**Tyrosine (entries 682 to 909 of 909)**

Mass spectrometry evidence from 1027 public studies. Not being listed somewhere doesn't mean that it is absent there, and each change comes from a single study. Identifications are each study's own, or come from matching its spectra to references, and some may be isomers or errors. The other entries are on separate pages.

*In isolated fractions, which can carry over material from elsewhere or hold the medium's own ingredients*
cultured cells, culture medium (Limosilactobacillus fermentum) [1 study]
root exudate, root exudates (Lolium perenne) [1 study]
bone marrow, blood plasma (Macaca mulatta with Plasmodium knowlesi) [1 study]
cultured cells, culture medium (Morganella morganii) [1 study]
proximal colon, mucus (Mus musculus) [1 study]
mid colon, mucus (Mus musculus) [1 study]
distal colon, mucus (Mus musculus) [1 study]
bone marrow-derived macrophages, culture medium (Mus musculus) [1 study]
MSIE cells, culture medium (Mus musculus) [1 study]
mammary epithelial organoids, culture medium (Mus musculus) [1 study]
mammary gland, culture medium (Mus musculus) [1 study]
adipocytes differentiated from stromal vascular cells, culture medium (Mus musculus) [1 study]
cultured cells, culture medium (Myxococcus xanthus) [1 study]
seawater, dissolved metabolites (Plexaura homomalla) [1 study]
root exudate, root exudates (Poa pratensis) [1 study]
seawater, dissolved metabolites (Porites astreoides) [1 study]
cultured cells, culture medium (Proteus mirabilis) [1 study]
cultured cells, culture medium (Providencia stuartii) [1 study]
seawater, dissolved metabolites (Pseudodiploria strigosa) [1 study]
seawater, dissolved metabolites (Ramicrusta textilis) [1 study]
brain organoids, culture medium (Rattus norvegicus) [1 study]
cultured cells, culture medium (Rhizopus microsporus) [1 study]
cultured cells, culture medium (Saccharomyces cerevisiae with Weissella confusa) [1 study]
cultured cells, extracellular vesicles (Shewanella oneidensis) [1 study]
seawater, dissolved metabolites (Siderastrea siderea) [1 study]
cultured cells, culture medium (Staphylococcus aureus) [1 study]
cultured cells, culture medium (Staphylococcus epidermidis) [1 study]
cultured cells, culture medium (Staphylococcus saprophyticus) [1 study]
cultured cells, culture medium (Streptomyces sp. HU2014) [1 study]
cultured cells, culture medium (Trypanosoma congolense) [1 study]
culture medium (Trypanosoma congolense) [1 study]
cultured cells, culture medium (Weissella confusa) [1 study]
cultured cells, culture medium (microbial community) [1 study]
synthetic bacterial community culture, culture medium (microbial community) [1 study]
sponge-associated seawater, dissolved organic matter (microbial community with Iotrochota birotulata) [1 study]
sponge-associated seawater, dissolved organic matter (microbial community with Ircinia strobilina) [1 study]
sponge-associated seawater, dissolved organic matter (microbial community with Niphates digitalis) [1 study]
sponge-associated seawater, dissolved organic matter (microbial community with Verongula rigida) [1 study]
sponge-associated seawater, dissolved organic matter (microbial community with Xestospongia muta) [1 study]
gut microbiome culture, culture medium (microbial community) [1 study]
seawater, dissolved organic matter (microbial community with Pleuromamma xiphias) [1 study]
seawater, dissolved metabolites (microbial community) [1 study]
biological soil crust, soil water (microbial community) [1 study]
anaerobic digester, supernatant (microbial community) [1 study]

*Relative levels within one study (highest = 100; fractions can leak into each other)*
Capsicum annuum: placenta 100, seed 34, pericarp 24, calyx 6, down to fruit stalk 5
Camelus bactrianus: ileum mucus 100, jejunum mucus 89, duodenum mucus 19

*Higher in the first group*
Fusarium graminearum co-culture 24 h vs 0 h [anthers of Triticum aestivum plants at flowering]: 3.2x (n=3)
50 g whey protein vs water drink, 60 min after drinking [blood plasma of overweight women with prediabetes]: 2.5x (n=24)
12.5 g whey protein vs water drink, 60 min after drinking [blood plasma of overweight women with prediabetes]: 1.8x (n=24)
50 g whey protein vs water drink, 120 min after drinking [blood plasma of overweight women with prediabetes]: 3.2x (n=23)
60 min after 50 g whey protein vs fasted baseline [blood plasma of overweight women with prediabetes]: 2.2x (n=24)
pregnancy day 4 vs day 1 [blood plasma of adult female Kunming White mice]: 2.1x (n=6)
cholecystectomy vs sham operation, 6 weeks after surgery [serum of C57BL/6 mice]: 2.1x (n=6)
10 µM niclosamide vs DMSO vehicle, both SARS-CoV-2-infected (24 h) [human Calu-3 lung adenocarcinoma cells]: 1.8x (n=4)
pvdA deletion vs wild type, both grown with 2.0 mg/L cadmium [cells of Pseudomonas umsongensis strain CR14]: 1.7x (n=6)
Scytosiphon lomentaria polysaccharides vs untreated [Vibrio harveyi cells]: 1.7x (n=6)
high light vs normal light, wild type [Chlamydomonas reinhardtii cells]: 1.6x (n=4)
1 mM L-asparagine vs unsupplemented, both ASN2 deletion [Candida glabrata cells cultured in DMEM for 3 h]: 1.7x (n=6)
48 h vs 24 h after inoculation (after glucose depletion), ATG1-complemented strain [Candida albicans cells grown in YPD batch culture]: 3.7x (n=3)
72 h vs 24 h after inoculation (after glucose depletion), ATG1-complemented strain [Candida albicans cells grown in YPD batch culture]: 4.2x (n=3)
nitrogen stress vs nutrient replete [cultured cells of the raphidophyte Heterosigma akashiwo CCMP2393]: 5.6x (n=3)
pooled human serum vs RPMI medium (2 h) [cells of the clinical Escherichia coli isolate B36]: 1.7x (n=6)
pooled human serum vs RPMI medium (2 h) [cells of the clinical Escherichia coli isolate MS14386]: 1.7x (n=6)
pooled human serum vs RPMI medium (2 h) [cells of the clinical Escherichia coli isolate MS14387]: 1.7x (n=5)
pooled human serum vs RPMI medium (2 h) [cells of the clinical Escherichia coli isolate MS14384]: 2.8x (n=6)
pooled human serum vs RPMI 1640 medium [cells of Streptococcus pyogenes strain SP444 (M4)]: 1.8x (n=6)
60 PSU vs 35 PSU salinity (24 h) [cells of Thalassiosira pseudonana CCMP 1335 cultures]: 3.1x (n=5)
60 PSU vs 35 PSU salinity (24 h) [cells of Phaeodactylum tricornutum CCMP 2561 cultures]: 4.9x (n=4)
60 PSU vs 35 PSU salinity (96 h) [cells of Phaeodactylum tricornutum CCMP 2561 cultures]: 1.5x (n=5)
50 PSU vs 35 PSU salinity (24 h) [cells of Skeletonema marinoi RCC 75 cultures]: 7.5x (n=5)
0.1% toluene shock (60 min) vs no toluene, in efflux pump mutants [Pseudomonas putida DOT-T1E efflux pump mutant cells (DOT-T1E-PS28 and DOT-T1E-18, pooled) grown in LB medium]: 1.5x (n=8)
stationary phase (1 d) vs exponential phase, on glucose [Escherichia coli K-12 cells grown in shake flasks]: 7.4x (n=3)
stationary phase (3 d) vs exponential phase, on glucose [Escherichia coli K-12 cells grown in shake flasks]: 10x (n=3)
citZ deletion vs none, both in citB transposon mutant [Staphylococcus aureus Newman cells grown 12 h in TSB]: 1.8x (n=6)
micrococcin P1 plasmid pD4-19 vs plasmid-free [Staphylococcus aureus RN4220 cells grown 5 h in basic medium]: 2.3x (n=3)
MIT0801 (LLI) vs MIT9301 (HLII), both at 10 µmol photons/m2/s [cells from axenic Prochlorococcus cultures]: 2.2x (n=3)
cobalamin limitation vs cobalamin replete, both under low light [cultures of the diatom Thalassiosira pseudonana CCMP1335]: 2.4x (n=3)
cobalamin limitation vs cobalamin replete, both under saturating light [cultures of the diatom Thalassiosira pseudonana CCMP1335]: 1.9x (n=3)
cobalamin limitation vs cobalamin replete, both at saturating light [cells of the diatom Navicula (Fistulifera) pelliculosa CCMP 543 filtered from exponential-phase cultures]: 1.7x (n=3)
live P. distasonis culture vs heat-killed inoculum (24 h in BHI) [BHI culture supernatant of Parabacteroides distasonis NSP007]: 1.5x (n=3)
UV-B for 0.5 h vs control light at 0.5 h [Mesotaenium endlicherianum SAG 12.97 cells grown on solid medium]: 1.7x (n=3)
UV-B for 1 h vs control light at 1 h [Mesotaenium endlicherianum SAG 12.97 cells grown on solid medium]: 2.4x (n=3)
UV-B for 2 h vs control light at 2 h [Mesotaenium endlicherianum SAG 12.97 cells grown on solid medium]: 2.2x (n=3)
definitive endoderm vs pluripotent stem cells, wild type [definitive endoderm cells differentiated from human pluripotent stem cells vs human pluripotent stem cells]: 3.1x (n=8)
50 vs 30 days after pollination [embryos of developing Juglans mandshurica fruit]: 25x (n=3)
22-24 h vs 4-6 h after laying, dsGFP control embryos [embryos laid by blood-fed Anopheles gambiae females]: 3.3x (n=3)
36-38 h vs 4-6 h after laying, dsGFP control embryos [embryos laid by blood-fed Anopheles gambiae females]: 7x (n=3)
12 months vs 6 months, vaginally delivered non-allergic infants [feces of human infants at risk of allergy]: 1.6x (n=39)
doxorubicin (5 mg/kg weekly, 5 weeks) vs saline [feces of male C57BL/6 mice]: 2.1x (n=8)
DSS-induced colitis vs untreated control [feces of adult C57BL/6J mice]: 6.6x (n=8)
bacteria plus yeasts vs yeasts alone, at 4 weeks [feces of gnotobiotic C57BL/6J mice]: 2x (n=3)
antibiotic cocktail (3 days) vs untreated [faeces of 8-week-old male C57BL/6 mice]: 1.7x (n=38)
inflammatory bowel disease vs healthy controls [human feces]: 2.5x (n=43)
antimycin A (2 h) vs DMSO vehicle [human Hep-G2 hepatoblastoma cells]: 2.6x (n=4)
Lactobacillus apis supplementation (9 days) vs unsupplemented [hindguts of adult Bombus terrestris worker bees]: 1.8x (n=6)
late morning (11:00 h) vs predawn (03:00 h) [top 5 mm of a hot spring chlorophototrophic microbial mat (Mushroom Spring, Yellowstone)]: 1.7x (n=3)
hyperosmotic 380 mOsm vs 280 mOsm control (24 h) [human IOBA-NHC conjunctival epithelial cells]: 1.8x (n=5)
hyperosmotic 480 mOsm vs 280 mOsm control (24 h) [human IOBA-NHC conjunctival epithelial cells]: 1.8x (n=5)
Wusu vs Shihezi origin [leaves of Salix songarica]: 4.1x (n=3)
P. syringae DC3000 vs mock (72 h), wild type Col-0 [leaves of 5-week-old Arabidopsis thaliana plants (Col-0 background)]: 2.8x (n=4)
P. syringae DC3000 vs mock (72 h), med16 mutant [leaves of 5-week-old Arabidopsis thaliana plants (Col-0 background)]: 3.7x (n=4)
P. syringae DC3000 vs mock (72 h), med18 mutant [leaves of 5-week-old Arabidopsis thaliana plants (Col-0 background)]: 2.9x (n=4)
P. syringae DC3000 vs mock (24 h), cdk8 mutant [leaves of 5-week-old Arabidopsis thaliana plants (Col-0 background)]: 1.6x (n=4); this study has 3 more such comparisons
Rhizophagus irregularis inoculation vs uninoculated, 42 days [youngest fully developed leaves of pea (Pisum sativum cv. Finale) plants grown under phosphate deficiency]: 3.7x (n=6)
Malus hupehensis leaf extract (1.68 g/kg, 10 days) vs saline, both with carbon tetrachloride-induced liver injury [liver of male C57BL/6J mice]: 1.6x (n=7)
high-fat diet vs control diet (17 weeks), Klb floxed mice [liver of mice]: 1.9x (n=6)
tumor (oncogenes induced) vs normal (never induced) [3D organoids grown from primary mammary epithelial cells of TetO-cMYC/TetO-Neu/MMTV-rtTA mice]: 1.7x (n=13)
RBP6 induction (day 8) vs uninduced [procyclic-form Trypanosoma brucei 29.13 cells carrying tetracycline-inducible RBP6 overexpression, grown in glucose-free SDM-80]: 4.1x (n=3)
apple orchard intercropping at Lijiang vs soybean–safflower rotation at Chenghai [rhizosphere soil of flowering safflower (Carthamus tinctorius) in field plots in Yunnan]: 2.2x (n=6)
rsl2 rsl4 double mutant vs wild type Col-0 [roots of soil-grown Arabidopsis thaliana plants]: 1.7x (n=3)
October (5 °C soil, cold acclimation) vs September (20 °C soil), cv. Blue Moon [roots of field-grown Medicago sativa (alfalfa) on saline-alkali soil]: 2x (n=4)
Gorgonia ventalina exudates vs seawater incubated without organisms [dissolved metabolites solid-phase extracted from 0.2 µm-filtered Caribbean seawater after 8 h incubation in tanks]: 3.8x (n=3)
vegetable cultivar TongCanXian No.7 vs grain cultivar QiDou No.2, both at 30 days after anthesis [developing seeds of Vicia faba]: 11x (n=6)
vegetable cultivar TongCanXian No.7 vs grain cultivar QiDou No.2, both at 45 days after anthesis [developing seeds of Vicia faba]: 3.5x (n=6)
42 vs 28 days after flowering, cv. Nongken 58 [developing grains of Oryza sativa japonica cv. Nongken 58]: 2x (n=4)
japonica cv. Nipponbare vs indica cv. 9311, both at 14 days after flowering [developing grains of Oryza sativa japonica cv. Nipponbare vs developing grains of Oryza sativa indica cv. 9311]: 3.4x (n=4)
27 h vs 15 h imbibition, Col seeds [non-dormant imbibed seeds of Arabidopsis thaliana]: 2x (n=3)
200 mM NaCl (24 h) vs no NaCl, wild type [whole 11-day-old Arabidopsis thaliana seedlings grown on agar plates]: 1.5x (n=3)
ahp2,3,5 triple mutant vs wild type, without NaCl [whole 11-day-old Arabidopsis thaliana seedlings grown on agar plates]: 5.3x (n=3)
arr1,10,12 triple mutant vs wild type, without NaCl [whole 11-day-old Arabidopsis thaliana seedlings grown on agar plates]: 3.1x (n=3)
heat 45 °C for 5 h vs unstressed control [whole 11-day-old Arabidopsis thaliana Col-0 seedlings grown on agar plates]: 26x (n=3)
primed heat (38 °C then 45 °C) vs unstressed control [whole 11-day-old Arabidopsis thaliana Col-0 seedlings grown on agar plates]: 21x (n=3)
water deficit (2 h air desiccation) vs unstressed control [whole 11-day-old Arabidopsis thaliana Col-0 seedlings grown on agar plates]: 4.1x (n=3)
2-day recovery after heat vs unstressed control [whole 11-day-old Arabidopsis thaliana Col-0 seedlings grown on agar plates]: 14x (n=3)
gonadotropin-treated idiopathic hypogonadotropic hypogonadism vs healthy [seminal plasma of men]: 1.5x (n=13)
6 days of water withholding vs well watered, bri1 bak1 brl1 brl3 quadruple mutant [shoots of 4-week-old soil-grown Arabidopsis thaliana plants]: 1.5x (n=5)
embryonic day 21 vs embryonic day 15 [skin of female Yulin black duck embryos]: 11x (n=6)
deoxynivalenol vs water mock at 12 h, cultivar Remus [treated spikelets with rachis from flowering ears of Triticum aestivum]: 1.7x (n=5)
deoxynivalenol vs water mock at 24 h, cultivar Remus [treated spikelets with rachis from flowering ears of Triticum aestivum]: 2.1x (n=5)
deoxynivalenol vs water mock at 48 h, cultivar Remus [treated spikelets with rachis from flowering ears of Triticum aestivum]: 3.8x (n=5)
deoxynivalenol vs water mock at 96 h, cultivar Remus [treated spikelets with rachis from flowering ears of Triticum aestivum]: 3.6x (n=5); this study has 16 more such comparisons
late-maturing CE3027 vs early-maturing CE3130, both not grafted [tubers of greenhouse-grown diploid potato lines]: 3.9x (n=5)
CE3027 scion vs CE3130 scion, both on CE3130 rootstock [tubers of greenhouse-grown diploid potato lines]: 6.1x (n=5)
TCDD 10 µg/kg vs sesame oil vehicle (every 4 days, day 26) [urine of female C57BL/6 mice]: 2x (n=5)
TCDD 30 µg/kg vs sesame oil vehicle (every 4 days, day 26) [urine of female C57BL/6 mice]: 3x (n=4)
high sugar diet (7 days) vs control diet, both refed with glucose [bodies (thorax and abdomen) of adult male Drosophila melanogaster (w1118CS)]: 5.8x (n=5)

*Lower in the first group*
Newcastle disease virus infection (MOI 3, 24 h) vs mock [human A549 lung carcinoma cells]: 1.6x (n=5)
10 µM cadmium chloride (48 h) vs untreated [human adipocytes differentiated in vitro from adipose-derived mesenchymal stem cells]: 1.8x (n=6)
stationary phase vs exponential phase, axenic amastigotes [axenic amastigotes of Leishmania lainsoni EGFP clone]: 1.7x (n=4)
potassium antimonyl tartrate (48 h) vs untreated exponential phase, axenic amastigotes [axenic amastigotes of Leishmania lainsoni EGFP clone]: 2.7x (n=4)
high-fat diet vs normal diet, both with LPS [blood serum of LPS-treated mice]: 1.6x (n=6)
chronic kidney disease vs healthy [human serum]: 1.6x (n=9)
critical vs asymptomatic COVID-19 [serum of adult COVID-19 patients without major comorbidities]: 1.7x (n=5)
LPS (4 h) then ATP (30 min) vs unstimulated, wild type [culture supernatant of mouse bone marrow-derived macrophages]: 1.6x (n=8)
Coxsackievirus A6 infection (3 dpi) vs uninfected [brain of ICR mice]: 1.6x (n=6)
Coxsackievirus A6 infection (5 dpi) vs uninfected [brain of ICR mice]: 2.4x (n=6)
14-day nutrient starvation vs 24 h growth, vip1-1 mutant [Chlamydomonas reinhardtii cells]: 1.8x (n=5)
vip1-1 mutant vs wild type, both after 14-day nutrient starvation [Chlamydomonas reinhardtii cells]: 1.6x (n=5)
uric acid (6400 µmol/L, 48 h) vs MRS medium alone [conditioned MRS medium of Lacticaseibacillus rhamnosus M2b cultures]: 4.7x (n=6)
ASN2 deletion vs wild type [Candida glabrata cells cultured in DMEM for 3 h]: 2.6x (n=6)
atg1Δ vs ATG1-complemented, 48 h after inoculation [Candida albicans cells grown in YPD batch culture]: 2.4x (n=3)
atg1Δ vs ATG1-complemented, 72 h after inoculation [Candida albicans cells grown in YPD batch culture]: 5.8x (n=3)
nitrogen stress vs nutrient replete [cultured cells of the haptophyte Prymnesium (Chrysochromulina) polylepis CCMP1757]: 2.2x (n=3)
pooled human serum vs RPMI 1640 medium [cells of Streptococcus pyogenes strain PS006 (M28)]: 1.6x (n=6)
tylosin-selected macrolide-resistant strain vs sensitive parent strain [Streptococcus suis ATCC 700794 cells grown in Todd-Hewitt broth to exponential phase]: 2.2x (n=6)
adapted citZ mutant vs initial transformant, both carrying pD4-19 [Staphylococcus aureus RN4220 cells grown 5 h in basic medium]: 2.7x (n=3)
30 min nitrogen starvation vs before starvation [wild-type Schizosaccharomyces pombe 972 h- cells grown in EMM2 medium]: 1.6x (n=3)
60 min nitrogen starvation vs before starvation [wild-type Schizosaccharomyces pombe 972 h- cells grown in EMM2 medium]: 2.6x (n=3)
maternal AgTL2 knockdown vs dsGFP control, embryos at 36-38 h after laying [embryos laid by blood-fed Anopheles gambiae females]: 2.1x (n=3)
cefoperazone in drinking water vs clean water [feces of mice]: 2.1x (n=5)
podophyllotoxin vs control [colonic feces of Sprague-Dawley rats]: 350x (n=7)
8 weeks after transfer to LBNL (LBNL chow) vs at UNC (UNC chow) [feces of Collaborative Cross mice]: 3.6x (n=48)
hypoxic-ischemic brain damage vs sham surgery, both given saline [colonic and rectal feces of neonatal Wistar rats]: 2.2x (n=6)
anemia of chronic renal failure vs healthy controls [feces of adults]: 1.6x (n=20)
fermentation day 10 vs day 0 [Huang Suan fermented vegetable made from young rapeseed pods and Allium chrysanthum]: 20x (n=3)
fermentation day 15 vs day 0 [Huang Suan fermented vegetable made from young rapeseed pods and Allium chrysanthum]: 17x (n=3)
fermentation day 20 vs day 0 [Huang Suan fermented vegetable made from young rapeseed pods and Allium chrysanthum]: 26x (n=3)
2.5 mM metformin vs untreated (48 h), both in 5 mM glucose [human HepG2 hepatocellular carcinoma cells]: 4.5x (n=6)
colonized with full BeeCom vs microbiota-deprived [hindguts of gnotobiotic Apis mellifera carnica worker bees]: 2x (n=10)
CHML knockout vs parental [human Huh7 hepatocellular carcinoma cells]: 3.3x (n=6)
unilateral ischemia-reperfusion vs sham surgery (day 10) [kidney of adult male C57BL/6 mice]: 2x (n=4)
unilateral ureteral obstruction (14 days) vs sham, Insig1 flox/flox controls [left kidneys of male C57BL/6J mice]: 1.7x (n=5)
L4 larvae (from dolphin) vs L3 larvae (from hake) [whole larvae of the parasitic nematode Anisakis simplex]: 19x (n=4)
24 h vs 0 h of fermentation with Enterobacter hormaechei [solid-state fermented filler leaves of Nicotiana tabacum]: 47x (n=6)
72 h vs 0 h of fermentation with Enterobacter hormaechei [solid-state fermented filler leaves of Nicotiana tabacum]: 34x (n=6)
ino80 mutant vs wild type, 0 h after inoculation [leaves of 5-6-week-old Arabidopsis thaliana plants]: 1.6x (n=6)
elevated temperature vs ambient, 30 days after flowering [leaves of field-grown rice during grain filling]: 1.5x (n=6)
esca scorched leaves vs healthy vines [leaves of field-grown Vitis vinifera 'Malvasia Fina' vines]: 1.6x (n=6)
esca scorched vs chlorotic leaves [leaves of field-grown Vitis vinifera 'Malvasia Fina' vines]: 1.7x (n=6)
enolase (los2) mutant vs wild type [mature rosette leaves of 35-day-old Arabidopsis thaliana Col-0 plants grown in short days]: 2.3x (n=6)
rhamnolipid Rh-Est-C12 vs mock spray, both inoculated with Z. tritici, 5 days after treatment [third leaves of Triticum aestivum cv. Alixan plants]: 3.7x (n=9)
med25 mutant vs wild type, both 72 h after P. syringae infection [leaves of 5-week-old Arabidopsis thaliana plants (Col-0 background)]: 1.6x (n=4)
freezing at -4 °C vs 8 °C, Fujian cultivar [leaves of Kandelia obovata seedlings]: 1.5x (n=6)
5 days of storage at 7 °C vs just after cutting, fast-browning cultivar [fresh-cut leaf midribs of iceberg lettuce (Lactuca sativa)]: 3.2x (n=5)
5 days of storage at 7 °C vs just after cutting, slow-browning cultivar [fresh-cut leaf midribs of iceberg lettuce (Lactuca sativa)]: 5x (n=4)
complete medium vs medium lacking essential amino acids (6 h) [primary mammary epithelial cells of dairy cows (Bos taurus) expanded in culture]: 7.2x (n=6)
isoleucine added vs no essential amino acids (6 h) [primary mammary epithelial cells of dairy cows (Bos taurus) expanded in culture]: 2x (n=6)
leucine added vs no essential amino acids (6 h) [primary mammary epithelial cells of dairy cows (Bos taurus) expanded in culture]: 3.3x (n=6)
valine added vs no essential amino acids (6 h) [primary mammary epithelial cells of dairy cows (Bos taurus) expanded in culture]: 1.7x (n=6)
pollinated vs unpollinated, 2 days after anthesis, wild type [ovaries of Solanum lycopersicum cv. Micro-Tom plants]: 1.9x (n=6)
pollinated vs unpollinated, 4 days after anthesis, wild type [ovaries of Solanum lycopersicum cv. Micro-Tom plants]: 3.6x (n=6)
procera mutant vs wild type, at anthesis [ovaries of Solanum lycopersicum cv. Micro-Tom plants]: 2x (n=6)
procera mutant vs wild type, unpollinated, 2 days after anthesis [ovaries of Solanum lycopersicum cv. Micro-Tom plants]: 1.5x (n=6)
procera mutant vs wild type, unpollinated, 4 days after anthesis [ovaries of Solanum lycopersicum cv. Micro-Tom plants]: 2.5x (n=6)
potassium antimonyl tartrate (48 h) vs untreated exponential phase, promastigotes [promastigotes of Leishmania lainsoni EGFP clone]: 2.5x (n=3)
LPS (100 ng/ml, 24 h) vs untreated [polar metabolite extracts of mouse RAW 264.7 macrophage cells]: quantified only in control (n=3)
cv. Zhaodong vs cv. Blue Moon, October (5 °C soil) [roots of field-grown Medicago sativa (alfalfa) on saline-alkali soil]: 2.2x (n=4)
fourth vs first sampling (60 days later), monocropping [roots of Paeonia lactiflora (white peony) plants]: 2.3x (n=3)
fourth vs first sampling (60 days later), tea intercropping [roots of Paeonia lactiflora (white peony) plants]: 3.6x (n=3)
L. salivarius KS1018 1.5 × 10^9 CFU/day (56 days) vs no probiotic [rumen fluid of male Hu lambs]: 1.6x (n=7)
45 vs 30 days after anthesis, vegetable cultivar TongCanXian No.7 [developing seeds of Vicia faba]: 12x (n=6)
14 vs 7 days after flowering, cv. 9311 [developing grains of Oryza sativa indica cv. 9311]: 18x (n=4)
14 vs 7 days after flowering, cv. Nipponbare [developing grains of Oryza sativa japonica cv. Nipponbare]: 3.1x (n=3)
14 vs 7 days after flowering, cv. Nongken 58 [developing grains of Oryza sativa japonica cv. Nongken 58]: 1.9x (n=4)
14 vs 7 days after flowering, cv. Qingfengai [developing grains of Oryza sativa indica cv. Qingfengai]: 6.6x (n=4)
NaCl stepwise to 100 mM vs no salt [shoots of soil-grown Lotus japonicus Gifu plants at 28 days]: 1.6x (n=6)
NaCl stepwise to 150 mM vs no salt [shoots of soil-grown Lotus japonicus Gifu plants at 28 days]: 5.4x (n=6)
50 mM NaCl from germination vs no salt [shoots of soil-grown Lotus japonicus Gifu plants at 28 days]: 1.5x (n=6)
fruiting vs vegetative stage (stem) [stems of Peucedanum praeruptorum plants]: 3.6x (n=3)
15 days vs 0 days of fermentation [Changsha stinky tofu fermentation brine]: 2.2x (n=6)
30 days vs 0 days of fermentation [Changsha stinky tofu fermentation brine]: 3.4x (n=6)
45 days vs 0 days of fermentation [Changsha stinky tofu fermentation brine]: 4.1x (n=6)
60 days vs 0 days of fermentation [Changsha stinky tofu fermentation brine]: 8.1x (n=6)
120 vs 90 days after planting [tubers of 'Tiegun' yam (Dioscorea polystachya)]: 2.7x (n=6)
150 vs 90 days after planting [tubers of 'Tiegun' yam (Dioscorea polystachya)]: 4.2x (n=6)
180 vs 90 days after planting [tubers of 'Tiegun' yam (Dioscorea polystachya)]: 1.7x (n=6)
refed with glucose (1 h) vs fasted, on control diet [bodies (thorax and abdomen) of adult male Drosophila melanogaster (w1118CS)]: 3.6x (n=5)

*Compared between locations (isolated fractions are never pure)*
calyx vs pericarp [Capsicum annuum]: 3.6x lower (n=3)
colonic vs duodenal contents, control mice [Mus musculus]: 2.9x lower (n=6)
ileal vs duodenal Peyer's patches [Camelus bactrianus mucus]: 4.9x higher (n=6)
leaf vs fine root [Arrhenatherum elatius]: 2.7x higher (n=24)
leaf vs fine root [Bromus erectus]: 3.6x higher (n=21)
leaf vs fine root [Festuca rubra]: 2.4x higher (n=21)
leaf vs fine root [Galium mollugo]: 3.3x higher (n=17); this study has 6 more such comparisons
liver vs dorsal skin, both after ethanol alone [Mus musculus]: 2.3x lower (n=3)
placenta vs pericarp [Capsicum annuum]: 3.9x higher (n=3)
root tip vs leaf, control plants [Solanum lycopersicum]: 45x lower (n=6)
stem vs leaf, vegetative stage [Peucedanum praeruptorum]: 3x higher (n=3)